# Lipid species detected in human neuroblastoma patient-derived xenograft organoid cells

Cells from a MYCN-amplified, high-risk human neuroblastoma were grown as a patient-derived xenograft in mice and then cultured as free-floating tumour organoids in serum-free medium with EGF and bFGF. The cultures were treated for 48 hours with vehicle (DMSO), prochlorperazine, pitavastatin, the two combined, cisplatin, or the combination plus cisplatin. Prochlorperazine is a phenothiazine antipsychotic, pitavastatin is a statin that blocks HMG-CoA reductase in cholesterol synthesis, and cisplatin is a standard DNA-damaging chemotherapy. Lipids were extracted from cell pellets with methyl tert-butyl ether and profiled by reverse-phase liquid chromatography–mass spectrometry in positive ion mode.

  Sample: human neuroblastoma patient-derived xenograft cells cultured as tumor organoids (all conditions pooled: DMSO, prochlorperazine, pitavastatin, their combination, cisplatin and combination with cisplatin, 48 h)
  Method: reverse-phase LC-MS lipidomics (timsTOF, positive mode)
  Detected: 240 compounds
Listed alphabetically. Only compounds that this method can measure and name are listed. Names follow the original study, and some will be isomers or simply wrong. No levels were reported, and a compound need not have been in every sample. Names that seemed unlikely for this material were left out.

  CE 18:1
  CE 20:3
  CE 20:4
  CE 22:3
  CE 22:4
  CE 22:5
  Cer 32:1
  Cer 34:0
  Cer 34:1
  Cer 34:2
  Cer 36:0
  Cer 36:1
  Cer 36:2
  Cer 38:1
  Cer 38:2
  Cer 40:1
  Cer 40:2
  Cer 40:3
  Cer 42:1
  Cer 42:2
  Cer 42:3
  DG 30:0
  DG 32:0
  DG 32:1
  DG 32:2
  DG 34:0
  DG 34:1
  DG 34:2
  DG 34:3
  DG 36:0
  DG 36:1
  DG 36:2
  DG 36:3
  DG 36:4
  DG 38:3
  DG 38:4
  DG 38:5
  DG 40:3
  DG 40:4
  DG 40:5
  DG 40:6
  DG 40:7
  HexCer 32:1
  HexCer 34:0
  HexCer 34:1
  HexCer 36:0
  HexCer 36:1
  HexCer 36:2
  HexCer 38:1
  HexCer 40:1
  HexCer 40:2
  HexCer 42:2
  HexCer 42:3
  LPC 14:0
  LPC 16:0
  LPC 16:1
  LPC 18:0
  LPC 18:1
  PC 28:0
  PC 28:1
  PC 30:0
  PC 30:1
  PC 30:2
  PC 31:0
  PC 32:0
  PC 32:1
  PC 32:2
  PC 32:3
  PC 33:0
  PC 33:1
  PC 33:2
  PC 34:0
  PC 34:1
  PC 34:2
  PC 34:3
  PC 34:4
  PC 35:1
  PC 35:2
  PC 36:0
  PC 36:1
  PC 36:2
  PC 36:3
  PC 36:4
  PC 36:5
  PC 36:6
  PC 38:1
  PC 38:2
  PC 38:3
  PC 38:4
  PC 38:5
  PC 38:6
  PC 38:7
  PC 40:2
  PC 40:3
  PC 40:4
  PC 40:5
  PC 40:6
  PC 40:7
  PC 40:8
  PC 42:3
  PC 42:4
  PC 42:5
  PC 42:6
  PC 42:7
  PC 42:8
  PC 44:6
  PC 44:7
  PC 44:8
  PC O-28:0
  PC O-30:0
  PC O-30:1
  PC O-32:0
  PC O-32:1
  PC O-32:2
  PC O-34:0
  PC O-34:1
  PC O-34:2
  PC O-36:1
  PC O-36:2
  PC O-36:3
  PC O-36:4
  PC O-36:5
  PC O-36:6
  PC O-38:2
  PC O-38:3
  PC O-38:4
  PC O-38:5
  PC O-38:6
  PC O-38:7
  PC O-40:4
  PC O-40:5
  PC O-40:6
  PC O-40:7
  PE 32:0
  PE 32:1
  PE 32:2
  PE 34:0
  PE 34:1
  PE 34:2
  PE 34:3
  PE 34:4
  PE 36:1
  PE 36:2
  PE 36:3
  PE 36:4
  PE 36:5
  PE 38:1
  PE 38:2
  PE 38:3
  PE 38:4
  PE 38:5
  PE 38:6
  PE 40:3
  PE 40:4
  PE 40:5
  PE 40:6
  PE 40:7
  PE 42:4
  PE 42:5
  PE 42:6
  PE 42:7
  PE 42:8
  PE O-30:1
  PE O-32:1
  PE O-32:2
  PE O-34:1
  PE O-34:2
  PE O-34:3
  PE O-36:2
  PE O-36:4
  PE O-36:5
  PE O-36:6
  PE O-38:5
  PE O-38:6
  PE O-38:7
  PE O-40:3
  PE O-40:4
  PE O-40:5
  PE O-40:6
  PE O-40:7
  PE O-42:6
  PE O-42:7
  PI 34:1
  PI 34:2
  PI 36:1
  PI 36:2
  PI 36:3
  PI 36:4
  PI 38:3
  PI 38:5
  PI 38:6
  PI 40:4
  PI 40:5
  PI 40:6
  SM 32:1;O2
  SM 33:1;O2
  SM 34:0;O2
  SM 34:1;O2
  SM 36:0;O2
  SM 36:1;O2
  SM 36:2;O2
  SM 38:1;O2
  SM 38:2;O2
  SM 40:1;O2
  SM 40:2;O2
  SM 40:3;O2
  SM 42:1;O2
  SM 42:2;O2
  SM 42:3;O2
  SM 42:4;O2
  TG 42:0
  TG 44:0
  TG 46:0
  TG 46:1
  TG 48:0
  TG 48:1
  TG 48:2
  TG 50:0
  TG 50:1
  TG 50:2
  TG 50:3
  TG 52:0
  TG 52:1
  TG 52:2
  TG 52:3
  TG 52:4
  TG 52:5
  TG 54:2
  TG 54:3
  TG 54:4
  TG 54:5
  TG 54:6
  TG 56:3
  TG 56:4
  TG 56:5
  TG 56:6
  TG 56:7
  TG 58:5
  TG 58:6
  TG 58:7

The list covers the main membrane glycerophospholipids (PC, PE, PI and their ether-linked PC O- and PE O- forms), sphingolipids (sphingomyelin, ceramide, hexosylceramide) and neutral storage lipids (triacylglycerol, diacylglycerol, cholesteryl esters). Species are named by total carbons and double bonds only, so the individual fatty acyl chains and their positions are not resolved. Odd-chain species such as PC 33:1 and PC 35:1 appear alongside the usual even-chain forms. All samples derive from a single patient's tumour model, so replicates are repeat cultures rather than separate individuals.